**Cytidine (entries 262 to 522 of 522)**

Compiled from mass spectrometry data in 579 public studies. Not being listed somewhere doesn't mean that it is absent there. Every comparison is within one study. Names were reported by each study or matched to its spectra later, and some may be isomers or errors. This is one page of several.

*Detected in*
* jejunum (Mus musculus)  1 study
* medial prefrontal cortex (Mus musculus)  1 study
* frontal lobe (Mus musculus)  1 study
* feces (Mus musculus with Limosilactobacillus fermentum)  1 study
* MSIE cells (Mus musculus)  1 study
* feces (Mus musculus with Saccharomyces boulardii)  1 study
* liver tumor (Mus musculus)  1 study
* proximal tubular epithelial cells (Mus musculus)  1 study
* colonic contents (Mus musculus)  1 study
* intestinal contents (Mus musculus with Escherichia coli)  1 study
* small intestinal content (Mus musculus)  1 study
* heart ventricle (Mus musculus)  1 study
* lens (Mus musculus)  1 study
* lens fiber cells (Mus musculus)  1 study
* epididymal white adipose tissue (Mus musculus)  1 study
* skeletal muscle (Mus musculus)  1 study
* visceral white adipose tissue (Mus musculus)  1 study
* forebrain (Mus musculus with Toxoplasma gondii)  1 study
* embryonic stem cells (Mus musculus)  1 study
* prostate (Mus musculus)  1 study
* fetal serum (Mus musculus)  1 study
* entorhinal cortex (Mus musculus)  1 study
* primary visual cortex (Mus musculus)  1 study
* embryonic fibroblasts (Mus musculus)  1 study
* peritoneal macrophages (Mus musculus)  1 study
* renal cortex (Mus musculus)  1 study
* renal medulla (Mus musculus)  1 study
* striatum (Mus musculus)  1 study
* articular cartilage (Mus musculus)  1 study
* bone marrow stromal cells (Mus musculus)  1 study
* bone marrow monocytes (Mus musculus)  1 study
* leaf (Nicotiana benthamiana)  1 study
* leaf (Nicotiana tabacum with Bacillus velezensis)  1 study
* leaf (Nicotiana tabacum)  1 study
* root (Nicotiana tabacum)  1 study
* blood serum (Oreochromis niloticus)  1 study
* blood plasma (Oryctolagus cuniculus)  1 study
* longissimus dorsi muscle (Oryctolagus cuniculus)  1 study
* abdominal aorta (Oryctolagus cuniculus)  1 study
* blood plasma (Ovis aries)  1 study
* rumen fluid (Ovis aries)  1 study
* venom (Ovophis okinavensis)  1 study
* feces (Panthera tigris altaica)  1 study
* rhizome (Paris fargesii)  1 study
* rhizome (Paris forrestii)  1 study
* rhizome (Paris polyphylla)  1 study
* rhizome (Paris polyphylla var. yunnanensis)  1 study
* cultured cells (Pelagibacterales bacterium LSUCC0261)  1 study
* gill (Penaeus vannamei)  1 study
* leaf (Plantago lanceolata)  1 study
* cultured cells (Prochlorococcus marinus)  1 study
* venom (Protobothrops elegans)  1 study
* venom (Protobothrops flavoviridis)  1 study
* cultured cells (Prymnesium polylepis)  1 study
* cultured cells (Pseudomonas aeruginosa)  1 study
* cultured cells (Pseudomonas umsongensis)  1 study
* esophagus (Rattus norvegicus)  1 study
* brain (Rattus norvegicus)  1 study
* colon (Rattus norvegicus)  1 study
* myocardium (Rattus norvegicus)  1 study
* intestinal contents (Rattus norvegicus)  1 study
* urine (Rattus norvegicus)  1 study
* left ventricle (Rattus norvegicus)  1 study
* INS-1 cells (Rattus norvegicus)  1 study
* hippocampus (Rattus norvegicus)  1 study
* NRK-49F cells (Rattus norvegicus)  1 study
* bark (Salix integra)  1 study
* bark (Salix miyabeana)  1 study
* flower (Salix songarica)  1 study
* leaf (Salix songarica)  1 study
* bark (Salix × jiangsuensis)  1 study
* intestine (Seriola dumerili)  1 study
* leaf (Solanum habrochaites)  1 study
* glandular trichome (Solanum habrochaites)  1 study
* root tip (Solanum lycopersicum)  1 study
* fruit (Solanum lycopersicum)  1 study
* glandular trichome (Solanum lycopersicum)  1 study
* tuber (Solanum tuberosum)  1 study
* leaf (Solanum tuberosum)  1 study
* seed (Sorghum bicolor)  1 study
* cultured cells (Streptococcus pneumoniae)  1 study
* cultured cells (Streptococcus pyogenes)  1 study
* cultured cells (Streptomyces clavuligerus)  1 study
* embryo (Strongylocentrotus purpuratus)  1 study
* blood plasma (Sus scrofa)  1 study
* feces (Sus scrofa)  1 study
* cervix (Sus scrofa)  1 study
* endometrium (Sus scrofa)  1 study
* jejunum (Sus scrofa)  1 study
* milk (Sus scrofa)  1 study
* liver (Sus scrofa)  1 study
* immature Sertoli cells (Sus scrofa)  1 study
* ileum (Sus scrofa)  1 study
* Sertoli cells (Sus scrofa)  1 study
* jejunal contents (Sus scrofa)  1 study
* IPEC-J2 cells (Sus scrofa)  1 study
* IPEC-J2 cells (Sus scrofa with Porcine epidemic diarrhea virus)  1 study
* IPEC-J2 cells (Sus scrofa with Rotavirus A)  1 study
* IPEC-J2 cells (Sus scrofa with Rotavirus A with Porcine epidemic diarrhea virus)  1 study
* cultured cells (Synechococcus sp.)  1 study
* feces (Taeniopygia guttata)  1 study
* pupa (Telenomus remus)  1 study
* fruiting body (Tremella fuciformis)  1 study
* leaf (Triticum aestivum)  1 study
* cultured cells (Vibrio parahaemolyticus)  1 study
* seed (Vicia faba)  1 study
* flower (Vitex negundo)  1 study
* stem (Vitex negundo)  1 study
* leaf (Vitex negundo)  1 study
* cane (Vitis vinifera)  1 study
* leaf (Vitis vinifera)  1 study
* leaf (Zea mays)  1 study
* rhizosphere soil (microbial community)  1 study
* salt marsh sediment (microbial community)  1 study
* forest soil (microbial community)  1 study
* soil (microbial community with Glycine max)  1 study
* anammox biofilm (microbial community)  1 study
* rhizosphere (microbial community with Nicotiana tabacum)  1 study
* fermented vegetable (microbial community with Brassica napus with Allium chrysanthum)  1 study
* supragingival dental plaque (microbial community with Homo sapiens)  1 study
* hindgut (microbial community with Bombus terrestris)  1 study
* rhizosphere soil (microbial community with Glycine max)  1 study

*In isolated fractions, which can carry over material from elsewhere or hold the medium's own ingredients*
* cultured cells, culture medium (Saccharomyces cerevisiae)  2 studies
* cultured cells, extracellular vesicles (Alicyclobacillus acidoterrestris)  1 study
* cell suspension culture, soluble fraction (Arabidopsis thaliana)  1 study
* cultured cells, extracellular vesicles (Bacillus subtilis)  1 study
* cultured cells, culture medium (Bacillus subtilis)  1 study
* root apoplastic fluid, culture medium (Brassica rapa with Pseudomonas sp.)  1 study
* flower, culture medium (Dendrobium officinale)  1 study
* cultured cells, culture medium (Enterococcus faecalis)  1 study
* cultured cells, culture medium (Enterococcus faecium)  1 study
* culture medium (Escherichia coli)  1 study
* cultured cells, culture medium (Escherichia coli)  1 study
* seawater, dissolved metabolites (Gorgonia ventalina)  1 study
* End1/E6E7 cells, culture medium (Homo sapiens with Gardnerella vaginalis)  1 study
* gastric cancer organoids, culture medium (Homo sapiens)  1 study
* HepG2 cells, culture medium (Homo sapiens)  1 study
* red blood cells, erythrocytes (Homo sapiens)  1 study
* cultured cells, culture medium (Lacticaseibacillus rhamnosus)  1 study
* cultured cells, culture medium (Lactobacillus plantarum)  1 study
* leaf apoplast, apoplastic fluid (Lactuca sativa with Escherichia coli)  1 study
* cultured cells, culture medium (Limosilactobacillus fermentum)  1 study
* MSIE cells, culture medium (Mus musculus)  1 study
* root, root exudates (Musa acuminata)  1 study
* seawater, dissolved metabolites (Plexaura homomalla)  1 study
* seawater, dissolved metabolites (Porites astreoides)  1 study
* cultured cells, culture medium (Providencia stuartii)  1 study
* hydroponic culture solution, root exudates (Pseudostellaria heterophylla)  1 study
* hydroponic culture solution, root exudates (Pseudostellaria heterophylla with Peucedanum praeruptorum)  1 study
* cultured cells, culture medium (Rhizopus microsporus)  1 study
* cultured cells, culture medium (Saccharomyces cerevisiae with Weissella confusa)  1 study
* cultured cells, extracellular vesicles (Shewanella oneidensis)  1 study
* cultured cells, culture medium (Staphylococcus aureus)  1 study
* cultured cells, culture medium (Streptomyces sp. HU2014)  1 study
* cultured cells, culture medium (Trypanosoma congolense)  1 study
* culture medium (Trypanosoma congolense)  1 study
* cultured cells, culture medium (Weissella confusa)  1 study
* seawater, dissolved fraction (microbial community)  1 study
* gut microbiome culture, culture medium (microbial community)  1 study
* biological soil crust, soil water (microbial community)  1 study
* coral reef seawater, dissolved organic matter (microbial community)  1 study

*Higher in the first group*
* EDTA blood plasma of adults; transplant recipients without GvHD (day 90) vs healthy sibling donors: 1.7x (n=31)
* EDTA blood plasma of adults; transplant recipients at acute GvHD onset vs healthy sibling donors: 1.8x (n=12)
* human EDTA blood plasma from adults in HLA-identical sibling stem cell transplant pairs; transplant recipients without GVHD (day 90) vs healthy sibling donors: 1.6x (n=30)
* human EDTA blood plasma from adults in HLA-identical sibling stem cell transplant pairs; transplant recipients at acute GVHD onset vs healthy sibling donors: 1.8x (n=26)
* serum of mice; gefitinib vs untreated, in NSCLC model: 9.3x (n=8)
* blood serum of Holstein dairy cattle; lactating cows vs heifers, both under normal conditions: 1.8x (n=6)
* cultured bloodstream-form Trypanosoma brucei brucei Lister 427; S-MGB-234 (0.8 µM, 8 h) vs DMSO vehicle: 3x (n=4)
* myotubes differentiated in culture from mouse C2C12 myoblasts; 200 µM resveratrol (4 h) vs untreated: 10x (n=3)
* Saccharomyces cerevisiae cells expressing analog-sensitive PKA; PKA inhibited vs control, exponential growth: 3.1x (n=4)
* cultured cells of the coccolithophore Gephyrocapsa oceanica RCC1303; phosphorus stress vs nutrient replete: 4.4x (n=3)
* cells of the clinical Escherichia coli isolate MS14387; pooled human serum vs RPMI medium (2 h): 1.7x (n=6)
* Escherichia coli K-12 cells grown in shake flasks; fumarate vs glucose as carbon source: 1.8x (n=3)
* Escherichia coli K-12 cells grown in shake flasks; 42 °C vs 37 °C, both on glucose: 1.7x (n=3)
* Escherichia coli K-12 cells grown in shake flasks; stationary phase (1 d) vs exponential phase, on glucose: 4.3x (n=3)
* Escherichia coli K-12 cells grown in shake flasks; stationary phase (3 d) vs exponential phase, on glucose: 64x (n=3)
* Staphylococcus aureus RN4220 cells grown 5 h in basic medium; adapted citZ mutant vs initial transformant, both carrying pD4-19: 1.5x (n=3)
* wild-type Schizosaccharomyces pombe 972 h- cells grown in EMM2 medium; 30 min nitrogen starvation vs before starvation: 2x (n=3)
* wild-type Schizosaccharomyces pombe 972 h- cells grown in EMM2 medium; 60 min nitrogen starvation vs before starvation: 10x (n=3)
* embryos laid by blood-fed Anopheles gambiae females; 22-24 h vs 4-6 h after laying, dsGFP control embryos: 4.9x (n=3)
* embryos laid by blood-fed Anopheles gambiae females; 36-38 h vs 4-6 h after laying, dsGFP control embryos: 15x (n=3)
* culture supernatant of human End1/E6E7 endocervical epithelial cells; live G. vaginalis (24 h) vs untreated: 14x (n=3)
* human erythroblasts differentiated in culture from cord blood CD34+ cells; 0.2 µM DZNep (4 days) vs DMSO: 1.6x (n=3)
* feces of mice; antibiotic treatment vs none, both PRV-infected (2 dpi): 2.4x (n=4)
* feces of adult C57BL/6J mice; DSS-induced colitis vs untreated control: 3.8x (n=8)
* feces of mice; Hypsizygus marmoreus vs none, both on a high-fat diet: 2x (n=5)
* feces of female C57BL/6J mice; antibiotic treatment vs untreated: 2.2x (n=8)
* left ventricular myocardium of male C57BL/6J mice; myocardial ischemia-reperfusion (infarct border zone) vs sham: 2x (n=8)
* mature loquat (Eriobotrya japonica) honey made by honey bees vs floral nectar of loquat (Eriobotrya japonica); loquat honey vs loquat nectar: 2.7x (n=3)
* leaves of 2-month-old greenhouse-grown Amaranthus caudatus plants; cultivar Emerald Tassels vs Coral Fountain: 1.6x (n=3)
* leaves of 2-month-old greenhouse-grown Amaranthus cruentus plants; cultivar Hopi Red Dye vs Golden Giant: 1.6x (n=3)
* lenses of wild-type C57BL/6J mice; postnatal day 9 vs postnatal day 6: 1.9x (n=4)
* liver of male ICR mice; tetracycline vs saline: 2.1x (n=7)
* primary mammary epithelial cells of dairy cows expanded in culture; complete medium vs medium lacking all essential amino acids (6 h): 1.6x (n=6)
* thioglycolate-elicited peritoneal macrophages of mice, adherence-purified in culture; M1 polarization with LPS ± IFN-γ (12 h) vs unpolarized, both after GABA: 1.7x (n=6)
* dorsolateral prostate lobes of 24-week-old FVB mice; Hi-MYC vs wild type, both on high-fat diet: 1.7x (n=6)
* roots of Nicotiana tabacum plants grown in rhizoboxes; chemical plus bio-organic fertilizer vs chemical fertilizer alone: 2x (n=3)
* developing seeds of Vicia faba; vegetable cultivar TongCanXian No.7 vs grain cultivar QiDou No.2, both at 45 days after anthesis: 7.1x (n=6)
* mature grains of Amaranthus caudatus; cultivar Emerald Tassels vs Coral Fountain: 1.6x (n=3)
* skin biopsies from the lower leg of older human adults; acute wound edge day 7 vs day 1: 2.8x (n=13)
* culture supernatant of human THP-1 monocytic cells; live G. vaginalis vs untreated: 2.8x (n=3)

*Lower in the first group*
* serum of male ApoE-/- mice fed a high-choline diet; nano-functionalized LGG (PDMF@LGG) vs saline, on high-choline diet: 2.6x (n=3)
* blood serum of male mice on a 60% high-fat diet; ApcMin/+ vs wild type, both on a high-fat diet: 1.9x (n=6)
* venous blood serum of healthy adult men; after maximal exercise vs at rest, untrained men: 1.7x (n=7)
* serum of C57BL/6 mice; cholecystectomy vs sham operation, 6 weeks after surgery: 1.7x (n=6)
* serum of mice; NSCLC model vs control: 9.9x (n=8)
* LPS-stimulated bone marrow-derived dendritic cells of mice; creatine supplementation vs none, both LPS-stimulated in dialyzed-serum medium: 1.8x (n=3)
* brain of rats; middle cerebral artery occlusion stroke vs sham surgery: 2.2x (n=6)
* cultured cells of the raphidophyte Heterosigma akashiwo CCMP2393; nitrogen stress vs nutrient replete: 1.7x (n=3)
* cells of Klebsiella pneumoniae clinical isolate AJ218; pooled human serum (2 h) vs RPMI 1640 medium, strain AJ218: 2.4x (n=6)
* Streptococcus pneumoniae D39 cells grown in chemically defined medium; zinc stress vs untreated: 2.7x (n=6)
* Streptococcus pneumoniae D39 cells grown in chemically defined medium; spxB lctO double mutant vs wild type: 3.3x (n=6)
* DMEM/F12 culture medium; E. coli-conditioned vs fresh DMEM/F12 medium: 3.7x (n=5)
* definitive endoderm cells differentiated from human pluripotent stem cells vs human pluripotent stem cells; definitive endoderm vs pluripotent stem cells, wild type: 2.6x (n=8)
* embryos of developing Juglans mandshurica fruit; 90 vs 30 days after pollination: 13x (n=3)
* lower esophagus of male Wistar rats; surgically induced reflux esophagitis vs sham surgery, both given saline: 2x (n=6)
* colonic feces of mice; L-NAME/high-salt hypertension vs normal control: 2.6x (n=6)
* feces of mice; pseudorabies virus infection (2 dpi) vs uninfected: 19x (n=4)
* feces of gnotobiotic C57BL/6J mice; bacterial colonization vs germ-free, at 9 weeks: 6.4x (n=4)
* feces of gnotobiotic C57BL/6J mice; bacteria plus yeast colonization vs germ-free, at 9 weeks: 4.1x (n=4)
* feces of gnotobiotic C57BL/6J mice; bacteria plus yeasts vs yeasts alone, at 4 weeks: 9.7x (n=3)
* faeces of 8-week-old male C57BL/6 mice; antibiotic cocktail (3 days) vs untreated: 7.4x (n=38)
* Huang Suan fermented vegetable made from young rapeseed pods and Allium chrysanthum; fermentation day 5 vs day 0: 27x (n=3)
* Huang Suan fermented vegetable made from young rapeseed pods and Allium chrysanthum; fermentation day 10 vs day 0: 37x (n=3)
* Huang Suan fermented vegetable made from young rapeseed pods and Allium chrysanthum; fermentation day 15 vs day 0: 33x (n=3)
* Huang Suan fermented vegetable made from young rapeseed pods and Allium chrysanthum; fermentation day 20 vs day 0: 35x (n=3)
* dehusked grain of Hassawi red rice (Oryza sativa); multiplex Hd2/Hd4/Hd5/GS3/GN1a/Sd1 mutant vs wild type: 1.6x (n=3)
* heads of adult male Drosophila melanogaster (w1118CS); high sugar diet (7 days) vs control diet, both refed with glucose: 1.9x (n=5)
* heads of mixed-sex adult Drosophila melanogaster on the iso31 background; fumin mutant vs iso31 control: 2.7x (n=5)
* culture medium of human HepG2 cells; 24 h vs 0 h of medium conditioning by cells: 7.6x (n=3, technical repeats)
* intestinal contents of largemouth bass (Micropterus salmoides); high-fat diet vs control diet: 1.9x (n=6)
* infiltrated local rosette leaves of 4-5-week-old Arabidopsis thaliana Col-0 plants; virulent Psm ES4326 vs mock infiltration (48 h), local leaves: 2.4x (n=6)
* leaves of Nicotiana benthamiana plants; 35S::sp-GhJAZ24 transgenic vs wild type: 2.3x (n=6)
* leaves of field-grown Vitis vinifera 'Malvasia Fina' vines; esca asymptomatic leaves vs healthy vines: 1.7x (n=6)
* leaves of field-grown Vitis vinifera 'Malvasia Fina' vines; esca scorched leaves vs healthy vines: 1.7x (n=6)
* leaves of field-grown Vitis vinifera 'Malvasia Fina' vines; esca scorched vs chlorotic leaves: 1.8x (n=6)
* lenses of wild-type C57BL/6J mice; postnatal day 3 vs embryonic day 18: 3.3x (n=4)
* lung tissue of mice; LPS-induced acute lung injury vs PBS: 2.6x (n=10)
* lyophilized dairy products made from cow's milk; yogurt (fermented) vs non-fermented milk: 31x (n=5)
* immortalized mouse small intestinal epithelial (MSIE) cells; 2 mM butyrate (2 days) vs untreated: 1.8x (n=4)
* culture medium (<3 kDa fraction) of immortalized mouse small intestinal epithelial (MSIE) cells; 2 mM butyrate (2 days) vs untreated: 1.6x (n=4)
* pancreatic tissue from patients with pancreatic ductal adenocarcinoma; PDAC tumor vs non-tumor pancreatic tissue: 2.4x (n=33)
* human PC-3M prostate cancer cells; KMT9α siRNA knockdown vs control siRNA (72 h): 2.1x (n=6)
* polyps of the moon jellyfish Aurelia coerulea; co-culture with Bacillus SG15 vs seawater, 32 days: 1.8x (n=6)
* human Ramos Burkitt lymphoma cells; oligomycin (1 µM overnight) vs untreated, BCR knockout: 2.8x (n=4)
* developing grains of Sorghum bicolor 32 days after flowering; glutinous cultivar GJH1 vs non-glutinous cultivar BTx623: 2x (n=3)
* developing seeds of Vicia faba; 45 vs 30 days after anthesis, grain cultivar QiDou No.2: 220x (n=6)
* developing seeds of Vicia faba; 45 vs 30 days after anthesis, vegetable cultivar TongCanXian No.7: 32x (n=6)
* mature grains of Amaranthus cruentus; cultivar Hopi Red Dye vs Golden Giant: 2.4x (n=3)
* skin of female Yulin black duck embryos; embryonic day 21 vs embryonic day 15: 1.5x (n=6)
* skin biopsies from the lower leg of older human adults; acute wound edge day 1 vs unwounded skin: 17x (n=13)
* skin biopsies from the lower leg of older human adults; acute wound edge day 7 vs unwounded skin: 4.5x (n=13)
* skin biopsies from the lower leg of older human adults; chronic venous ulcer edge vs unwounded skin: 1.9x (n=9)
* taproots of greenhouse-grown sugarbeet (Beta vulgaris) plants; 120 d storage at 12 °C vs at harvest: 1.9x (n=6)
* urine of Sprague-Dawley rats; cigarette smoke exposure vs none, 9 weeks: 2x (n=10)
* bodies (thorax and abdomen) of adult male Drosophila melanogaster (w1118CS); high sugar diet (7 days) vs control diet, both fasted: 3.1x (n=5)
* bodies (thorax and abdomen) of adult male Drosophila melanogaster (w1118CS); high sugar diet (7 days) vs control diet, both refed with glucose: 3.4x (n=5)

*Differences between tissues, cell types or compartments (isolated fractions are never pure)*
* Mus musculus; colonic vs duodenal contents, control mice: 2.6x higher (n=6)
* Solanum habrochaites; glandular trichomes vs leaves, S. habrochaites LA1777: 2.6x higher (n=3)
* Mus musculus; renal medulla vs renal cortex, wild type: 2.5x higher (n=11)
* Solanum lycopersicum; root tip vs leaf, control plants: 2.4x higher (n=6)